PC 18:2_19:0

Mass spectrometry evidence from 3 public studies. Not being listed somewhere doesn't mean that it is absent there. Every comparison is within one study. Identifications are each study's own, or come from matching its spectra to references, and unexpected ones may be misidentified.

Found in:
* liver (Mus musculus) [2 studies]
* blood (Homo sapiens) [1 study]
* blood plasma (Homo sapiens) [1 study]